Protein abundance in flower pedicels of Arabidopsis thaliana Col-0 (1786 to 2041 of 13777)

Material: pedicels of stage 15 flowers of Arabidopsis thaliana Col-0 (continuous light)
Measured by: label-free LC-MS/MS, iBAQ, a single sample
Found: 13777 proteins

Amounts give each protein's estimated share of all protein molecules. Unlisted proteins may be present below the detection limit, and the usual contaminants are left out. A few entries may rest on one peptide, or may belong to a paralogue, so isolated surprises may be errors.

RABF1, Ras-related protein RABF1 [Q9CB01]  87 ppm
CHLH, Magnesium-chelatase subunit ChlH, chloroplastic [Q9FNB0]  87 ppm
UGD4, UDP-glucose 6-dehydrogenase 4 [Q9FM01]  87 ppm
At5g12110, Elongation factor 1-beta 1 [Q84WM9]  87 ppm
ERD3, Probable methyltransferase PMT21 [Q94II3]  87 ppm
HEXO1, Beta-hexosaminidase 1 [A7WM73]  87 ppm
VHA-F, V-type proton ATPase subunit F [Q9ZQX4]  87 ppm
RANBP1C, Ran-binding protein 1 homolog c [P92985]  87 ppm
DDI1, Protein DNA-DAMAGE INDUCIBLE 1 [Q1EBV4]  87 ppm
CYP28, Peptidyl-prolyl cis-trans isomerase CYP28, chloroplastic [O65220]  87 ppm
NUDT3, Nudix hydrolase 3 [Q8L831]  87 ppm
At1g44835, YbaK/aminoacyl-tRNA synthetase-associated domain-containing protein [AT1G44835]  86 ppm
At3g59845, Zinc-binding dehydrogenase family protein [AT3G59845]  86 ppm
At5g04885, Uncharacterized protein At5g04885 [AT5G04885]  86 ppm
At5g13030, Selenoprotein O [AT5G13030]  86 ppm
HMGS, Hydroxymethylglutaryl-CoA synthase [P54873]  86 ppm
ISPD, 2-C-methyl-D-erythritol 4-phosphate cytidylyltransferase, chloroplastic [P69834]  86 ppm
MORF8, Multiple organellar RNA editing factor 8, chloroplastic/mitochondrial [Q9LKA5]  86 ppm
ACBP4, Acyl-CoA-binding domain-containing protein 4 [Q9MA55]  86 ppm
At5g24690, Uncharacterized protein At5g24690 [AT5G24690]  86 ppm
YCF37 [AT2G23670]  86 ppm
SKP1A, SKP1-like protein 1A [Q39255]  86 ppm
DMP2, Protein DMP2 [Q9LVF1]  85 ppm
FUM2, Fumarate hydratase 2 [Q9FI53]  85 ppm
At4g17560, Large ribosomal subunit protein bL19cz [Q8W463]  85 ppm
CYCLASE3, Cyclase-like protein 3 [Q94LA9]  85 ppm
UXS1, UDP-glucuronic acid decarboxylase 1 [Q8VZC0]  85 ppm
At2g18110, Elongation factor 1-delta 2 [Q9SI20]  85 ppm
WDL5, Protein WVD2-like 5 [Q94C48]  85 ppm
FLK, Flowering locus K homology domain [Q9SR13]  85 ppm
At1g12230, transaldolase [AT1G12230]  85 ppm
LQY1, Protein disulfide-isomerase LQY1, chloroplastic [Q8GSJ6]  85 ppm
RPL31B, Large ribosomal subunit protein eL31y [Q9STR1]  85 ppm
BGAL10, Beta-galactosidase 10 [Q9FN08]  85 ppm
RS41, Serine/arginine-rich splicing factor RS41 [P92966]  85 ppm
ABCI7, Protein ABCI7, chloroplastic [Q9LQK7]  85 ppm
CCB1, Protein COFACTOR ASSEMBLY OF COMPLEX C SUBUNIT B CCB1, chloroplastic [Q9LSE4]  85 ppm
SYP32, Syntaxin-32 [Q9LK09]  84 ppm
At2g31725, (thale cress) hypothetical protein [AT2G31725]  84 ppm
ALY1, THO complex subunit 4A [Q8L773]  84 ppm
At3g15260, Probable protein phosphatase 2C 39 [Q9LDA7]  84 ppm
ML3, MD-2-related lipid-recognition protein 3 [Q9FF98]  84 ppm
PDCB2, PLASMODESMATA CALLOSE-BINDING PROTEIN 2 [Q9SD84]  84 ppm
At1g78150, (thale cress) hypothetical protein [AT1G78150]  84 ppm
FAP3, Fatty-acid-binding protein 3, chloroplastic [Q9C8L2]  84 ppm
At3g13860, Chaperonin CPN60-like 2, mitochondrial [Q93ZM7]  84 ppm
RPS6A, Small ribosomal subunit protein eS6z [O48549]  84 ppm
DSP4, Phosphoglucan phosphatase DSP4, chloroplastic [Q9FEB5]  84 ppm
AT4G39960  84 ppm
PAE12, Pectin acetylesterase 12 [Q9SFF6]  83 ppm
YCF54, Protein YCF54, chloroplastic [Q9LVM3]  83 ppm
RABA4A, Ras-related protein RABA4a [Q9FJN8]  83 ppm
BPA1, Binding partner of ACD11 1 [Q9LFD5]  83 ppm
FLA13, Fasciclin-like arabinogalactan protein 13 [Q9FFH6]  83 ppm
At5g05670, Signal recognition particle receptor subunit beta [AT5G05670]  83 ppm
WHY3, Single-stranded DNA-binding protein WHY3, chloroplastic [Q66GR6]  83 ppm
EULS3, Ricin B-like lectin EULS3 [Q945P1]  83 ppm
REC2, Protein REDUCED CHLOROPLAST COVERAGE 2 [F4JKH6]  83 ppm
WSD1, Wax ester synthase/diacylglycerol acyltransferase 1 [Q93ZR6]  83 ppm
HSP70-2, Heat shock 70 kDa protein 2 [P22954]  83 ppm
At3g28220, AT3g28220/T19D11_3 [AT3G28220]  83 ppm
HISN8, Histidinol dehydrogenase, chloroplastic [Q9C5U8]  83 ppm
At4g02340, soluble epoxide hydrolase [AT4G02340]  83 ppm
SCY1, Preprotein translocase subunit SCY1, chloroplastic [Q38885]  83 ppm
CLO, 110 kDa U5 small nuclear ribonucleoprotein component CLO [Q9LNC5]  83 ppm
RABA1E, Ras-related protein RABA1e [O49513]  83 ppm
RZ1A, Glycine-rich RNA-binding protein RZ1A [Q9LIN3]  82 ppm
At4g34215, Probable carbohydrate esterase At4g34215 [Q8L9J9]  82 ppm
SMD1A, Small nuclear ribonucleoprotein SmD1a [Q9SSF1]  82 ppm
GC1, Epimerase family protein SDR39U1 homolog, chloroplastic [Q9SJU9]  82 ppm
EMB2761, Threonine--tRNA ligase, chloroplastic/mitochondrial 2 [F4IFC5]  82 ppm
DEK3, DEK domain-containing chromatin-associated protein 3 [Q9SUA1]  82 ppm
TUBB1, Tubulin beta-1 chain [P12411]  82 ppm
HON5 [AT1G48620]  82 ppm
GGAT2, Glutamate--glyoxylate aminotransferase 2 [Q9S7E9]  82 ppm
LYM2, LysM domain-containing GPI-anchored protein 2 [O23006]  82 ppm
GLUTRBP, Glutamyl-tRNA reductase-binding protein, chloroplastic [Q9LU39]  82 ppm
IF3-2, Translation initiation factor IF3-2, chloroplastic [O82234]  82 ppm
At1g49740, (thale cress) hypothetical protein [AT1G49740]  82 ppm
At1g62640, Beta-ketoacyl-[acyl-carrier-protein] synthase III, chloroplastic [P49243]  81 ppm
SYP132, Syntaxin-132 [Q8VZU2]  81 ppm
ISS1, Aromatic aminotransferase ISS1 [Q9C969]  81 ppm
EMB86, Alanine--tRNA ligase, chloroplastic/mitochondrial [Q9FFC7]  81 ppm
PYR1, Abscisic acid receptor PYR1 [O49686]  81 ppm
ALDH5F1, Succinate-semialdehyde dehydrogenase, mitochondrial [Q9SAK4]  81 ppm
PIFI, Protein POST-ILLUMINATION CHLOROPHYLL FLUORESCENCE INCREASE, chloroplastic [Q9LVZ5]  81 ppm
At4g17830, Acetylornithine deacetylase [Q9C5C4]  81 ppm
NIR1, Ferredoxin--nitrite reductase, chloroplastic [Q39161]  81 ppm
At4g17260, L-lactate dehydrogenase [AT4G17260]  81 ppm
LACS2, Long chain acyl-CoA synthetase 2 [Q9XIA9]  81 ppm
CKA4, Casein kinase II subunit alpha-4, chloroplastic [O64816]  80 ppm
ACA8, Calcium-transporting ATPase 8, plasma membrane-type [Q9LF79]  80 ppm
TMN7, Transmembrane 9 superfamily member 7 [Q9LIC2]  80 ppm
PAT, Bifunctional aspartate aminotransferase and glutamate/aspartate-prephenate aminotransferase [Q9SIE1]  80 ppm
At5g04830, (thale cress) hypothetical protein [AT5G04830]  80 ppm
TOM20-2, Mitochondrial import receptor subunit TOM20-2 [P82873]  80 ppm
FAAH, Fatty acid amide hydrolase [Q7XJJ7]  80 ppm
LPA2, Protein LPA2 [F4KDA6]  80 ppm
RNU1, U1 small nuclear ribonucleoprotein 70 kDa [Q42404]  80 ppm
RABA2C, Ras-related protein RABA2c [Q96283]  80 ppm
GSTL2, Glutathione S-transferase L2, chloroplastic [Q9M2W2]  80 ppm
MKK2, Mitogen-activated protein kinase kinase 2 [Q9S7U9]  80 ppm
At1g52670, (thale cress) hypothetical protein [AT1G52670]  80 ppm
HACL, 2-hydroxyacyl-CoA lyase [Q9LF46]  80 ppm
At3g18860, Transducin family protein / WD-40 repeat family protein [AT3G18860]  80 ppm
SEC61G2 [AT5G50460]  80 ppm
FAX3, Protein FATTY ACID EXPORT 3, chloroplastic [Q9ZVH7]  80 ppm
At1g06760, Histone H1.1 [P26568]  79 ppm
FSD2, Superoxide dismutase [Fe] 2, chloroplastic [Q9LU64]  79 ppm
LUP1, Lupeol synthase 1 [Q9C5M3]  79 ppm
VIK, Serine/threonine-protein kinase VIK [Q9XI87]  79 ppm
LESV, Protein LIKE EARLY STARVATION, chloroplastic [Q5EAH9]  79 ppm
HMGB5, High mobility group B protein 5 [O49597]  79 ppm
TGD2, Protein TRIGALACTOSYLDIACYLGLYCEROL 2, chloroplastic [Q9LTR2]  79 ppm
KPNB1, Importin subunit beta-1 [Q9FJD4]  79 ppm
CJD1, Protein CHLOROPLAST J-LIKE DOMAIN 1, chloroplastic [Q93WG3]  79 ppm
RP1, Pyruvate, phosphate dikinase regulatory protein 1, chloroplastic [O49562]  79 ppm
VAMP711, Vesicle-associated membrane protein 711 [O49377]  79 ppm
LPA3, Protein LPA3 [Q8H0W0]  79 ppm
At3g13560, Glucan endo-1,3-beta-glucosidase 4 [Q94CD8]  79 ppm
At2g42690, Phospholipase A1-IIdelta [Q9SJI7]  79 ppm
DRG1, Developmentally-regulated G-protein 1 [Q9LQK0]  79 ppm
DRP1E, Phragmoplastin DRP1E [Q9FNX5]  79 ppm
VEP1, 3-oxo-Delta(4,5)-steroid 5-beta-reductase [Q9STX2]  79 ppm
RPL14A, Large ribosomal subunit protein eL14z [Q9SIM4]  78 ppm
GSTF2, Glutathione S-transferase F2 [P46422]  78 ppm
At1g47710, Serpin-ZX [Q9S7T8]  78 ppm
At1g60420, Probable nucleoredoxin 1 [O80763]  78 ppm
CPRD49, GDSL esterase/lipase CPRD49 [Q9SRM5]  78 ppm
At3g07320, glucan endo-1,3-beta-D-glucosidase [AT3G07320]  78 ppm
UAH, Ureidoglycolate hydrolase [Q8VXY9]  78 ppm
At3g07090, AT3G07090 protein [AT3G07090]  78 ppm
AT1G20220  78 ppm
HCAR, 7-hydroxymethyl chlorophyll a reductase, chloroplastic [Q8GS60]  78 ppm
NUCL1, Nucleolin 1 [Q9FVQ1]  78 ppm
At3g03920, Putative H/ACA ribonucleoprotein complex subunit 1-like protein 1 [Q8VZT0]  78 ppm
At1g11930, Pyridoxal phosphate homeostasis protein [AT1G11930]  78 ppm
LLP, Lectin-like protein [Q9LZF5]  78 ppm
TRX2, Thioredoxin H2 [Q38879]  78 ppm
At4g32590, 2Fe-2S ferredoxin-type domain-containing protein [AT4G32590]  78 ppm
ARAC5, Rac-like GTP-binding protein ARAC5 [Q38937]  78 ppm
At3g60450, Phosphoglycerate mutase family protein [AT3G60450]  78 ppm
CATHB2, Cathepsin B-like protease 2 [Q93VC9]  78 ppm
CLPC2, Chaperone protein ClpC2, chloroplastic [Q9SXJ7]  78 ppm
At3g15090, AT3g15090/K15M2_24 [AT3G15090]  77 ppm
CLMP1, Protein CLMP1 [O48802]  77 ppm
ACX3, Acyl-coenzyme A oxidase 3, peroxisomal [P0CZ23]  77 ppm
CSN3, COP9 signalosome complex subunit 3 [Q8W575]  77 ppm
At2g21385, Uncharacterized protein [AT2G21385]  77 ppm
At1g65820, Glutathione S-transferase 3, mitochondrial [AT1G65820]  77 ppm
MT-CYB, Cytochrome b [P42792]  77 ppm
At2g33410, RRM domain-containing protein [AT2G33410]  77 ppm
AT5G65760  77 ppm
At5g16590, Probable inactive receptor kinase At5g16590 [Q9FMD7]  77 ppm
At3g20670, Probable histone H2A.2 [Q9LHQ5]  77 ppm
HMT-2, Homocysteine S-methyltransferase 2 [Q9M1W4]  77 ppm
GRH1, GRR1-like protein 1 [Q9ZR12]  77 ppm
SSL10, Protein STRICTOSIDINE SYNTHASE-LIKE 10 [Q4V3D9]  77 ppm
ORP3C, Oxysterol-binding protein-related protein 3C [Q93Y40]  77 ppm
LTA3, Dihydrolipoyllysine-residue acetyltransferase component 1 of pyruvate dehydrogenase complex, mitochondrial [Q0WQF7]  76 ppm
At3g10570, Putative cytochrome p450 [AT3G10570]  76 ppm
PHB2, Prohibitin-2, mitochondrial [Q9ZNT7]  76 ppm
FMT, Clustered mitochondria protein [F4J5S1]  76 ppm
At1g21440, At1g21440 [AT1G21440]  76 ppm
At5g51830, Probable fructokinase-7 [Q9FLH8]  76 ppm
AT3G23700  76 ppm
DRT100, DNA damage-repair/toleration protein DRT100 [Q00874]  76 ppm
MBF1B, Multiprotein-bridging factor 1b [Q9LXT3]  76 ppm
WHY1, Single-stranded DNA-binding protein WHY1, chloroplastic [Q9M9S3]  76 ppm
OXP1, 5-oxoprolinase 1 [Q9FIZ7]  76 ppm
LIP2, Octanoyltransferase LIP2, mitochondrial [Q9SXP7]  76 ppm
MPK6, Mitogen-activated protein kinase 6 [Q39026]  76 ppm
PDF1B, Peptide deformylase 1B, chloroplastic/mitochondrial [Q9FUZ2]  76 ppm
At2g32240, At2g32240/F22D22.1 [AT2G32240]  76 ppm
At3g61200, Thioesterase domain-containing protein [AT3G61200]  76 ppm
PAE11, Pectin acetylesterase 11 [Q9FH82]  76 ppm
At4g18970, GDSL esterase/lipase At4g18970 [Q93YW8]  76 ppm
PPOX2, Protoporphyrinogen oxidase 2, chloroplastic/mitochondrial [Q8S9J1]  76 ppm
PMK, Phosphomevalonate kinase, peroxisomal [Q9C6T1]  76 ppm
MDAR5, Monodehydroascorbate reductase, chloroplastic/mitochondrial [P92947]  76 ppm
ISU1, Iron-sulfur cluster assembly protein 1 [O49627]  76 ppm
At2g32580, Transmembrane protein, putative (DUF1068) [AT2G32580]  75 ppm
ndhO, NAD(P)H-quinone oxidoreductase subunit O, chloroplastic [Q9S829]  75 ppm
Mge2, GrpE protein homolog 2, mitochondrial [Q8LB47]  75 ppm
MPPalpha2, Probable mitochondrial-processing peptidase subunit alpha-2, chloroplastic/mitochondrial [O04308]  75 ppm
PCS1, Glutathione gamma-glutamylcysteinyltransferase 1 [Q9S7Z3]  75 ppm
TUBG1, Tubulin gamma-1 chain [P38557]  75 ppm
MPC3, Mitochondrial pyruvate carrier 3 [Q8LD38]  75 ppm
At5g48220, indole-3-glycerol-phosphate synthase [AT5G48220]  75 ppm
GGCT2;3, Gamma-glutamylcyclotransferase 2-3 [Q84QC1]  75 ppm
AGO4, Protein argonaute 4 [Q9ZVD5]  75 ppm
PER17, Peroxidase 17 [Q9SJZ2]  75 ppm
PSL4, Glucosidase 2 subunit beta [Q9FM96]  75 ppm
CEL1, Endoglucanase 8 [Q9CAC1]  75 ppm
AGAL3, Alpha-galactosidase 3 [Q8VXZ7]  75 ppm
AT3G62840  75 ppm
TIM10, Mitochondrial import inner membrane translocase subunit TIM10 [Q9ZW33]  75 ppm
At3g13845, (thale cress) hypothetical protein [AT3G13845]  75 ppm
P2, NADP-dependent alkenal double bond reductase P2 [Q39173]  75 ppm
SPL3, Squamosa promoter-binding-like protein 3 [P93015]  75 ppm
AT4G17720  75 ppm
At5g24710, Uncharacterized protein At5g24710 [AT5G24710]  75 ppm
SAP130A [AT3G55220]  74 ppm
EXL3, Protein EXORDIUM-like 3 [Q9FHM9]  74 ppm
At5g52970, Thylakoid lumenal 15.0 kDa protein 2, chloroplastic [Q9LVV5]  74 ppm
TIM23-2, Mitochondrial import inner membrane translocase subunit TIM23-2 [Q38820]  74 ppm
PAB, Protein IN CHLOROPLAST ATPASE BIOGENESIS, chloroplastic [Q94JY0]  74 ppm
PHB6, Prohibitin-6, mitochondrial [Q9SIL6]  74 ppm
RIN1, RuvB-like protein 1 [Q9FMR9]  74 ppm
CYB561A, Transmembrane ascorbate ferrireductase 1 [Q8L856]  74 ppm
At3g62110, AT3g62110 [AT3G62110]  74 ppm
At5g42765, Uncharacterized protein [AT5G42765]  74 ppm
BFRUCT3, Acid beta-fructofuranosidase 3, vacuolar [Q43348]  74 ppm
LTPG13, Non-specific lipid transfer protein GPI-anchored 13 [O64864]  74 ppm
At5g11900, Translation machinery-associated protein 22 [AT5G11900]  74 ppm
At2g45180, At2g45180 [AT2G45180]  74 ppm
At2g16630, Uncharacterized protein At2g16630 [AT2G16630]  74 ppm
SCPL11, Serine carboxypeptidase-like 11 [Q2V465]  73 ppm
ASE2, Amidophosphoribosyltransferase 2, chloroplastic [Q9STG9]  73 ppm
ENO3, Cytosolic enolase 3 [Q9ZW34]  73 ppm
RPS15AD, Small ribosomal subunit protein uS8x [Q9LX88]  73 ppm
RAF1.2, Rubisco accumulation factor 1.2, chloroplastic [Q9SR19]  73 ppm
APY2, Apyrase 2 [Q9SPM5]  73 ppm
At3g43540, Initiation factor 4F subunit (DUF1350) [AT3G43540]  73 ppm
At1g35537, Defensin-like protein 32 [Q2V4I8]  73 ppm
PK, Pyridoxal kinase [Q8W1X2]  73 ppm
At1g06690, Uncharacterized oxidoreductase At1g06690, chloroplastic [Q94A68]  73 ppm
AT1G56050  73 ppm
FIP1, GEM-like protein 1 [Q9SE96]  73 ppm
GET3A, ATPase GET3A [Q949M9]  73 ppm
RHON1, Rho-N domain-containing protein 1, chloroplastic [Q94K75]  73 ppm
PDC2, Pyruvate decarboxylase 2 [Q9FFT4]  73 ppm
AT2G18740  73 ppm
TIM22-2, Chloroplastic import inner membrane translocase subunit TIM22-2 [Q94EH2]  73 ppm
OTU2, OVARIAN TUMOR DOMAIN-containing deubiquitinating enzyme 2 [Q9LPT6]  73 ppm
GRXC5, Glutaredoxin-C5, chloroplastic [Q8GWS0]  73 ppm
LSM4, Sm-like protein LSM4 [F4K4E3]  73 ppm
AGO1, Protein argonaute 1 [O04379]  72 ppm
MLP43, MLP-like protein 43 [Q9SSK5]  72 ppm
At5g17530, phosphoglucomutase (alpha-D-glucose-1,6-bisphosphate-dependent) [AT5G17530]  72 ppm
RAPTOR1, Regulatory-associated protein of TOR 1 [Q93YQ1]  72 ppm
MSI1, Histone-binding protein MSI1 [O22467]  72 ppm
CURT1C, Protein CURVATURE THYLAKOID 1C, chloroplastic [Q9M812]  72 ppm
At5g64130, (thale cress) hypothetical protein [AT5G64130]  72 ppm
ENODL13, Early nodulin-like protein 13 [Q8LC95]  72 ppm
AT5G43960  72 ppm
VIP3, WD repeat-containing protein VIP3 [Q9SZQ5]  72 ppm
ndhI, NAD(P)H-quinone oxidoreductase subunit I, chloroplastic [P56755]  72 ppm
At2g03510, Expressed protein [AT2G03510]  72 ppm
SCL30A, Serine/arginine-rich SC35-like splicing factor SCL30A [Q9LHP2]  72 ppm
AT4G16060  72 ppm
At3g51140, DnaJ (DUF3353) [AT3G51140]  72 ppm
AT4G10750  72 ppm
FTSZ2-1, Cell division protein FtsZ homolog 2-1, chloroplastic [O82533]  71 ppm
XBCP3 [AT1G09850]  71 ppm
SR34A, Serine/arginine-rich splicing factor SR34A [A2RVS6]  71 ppm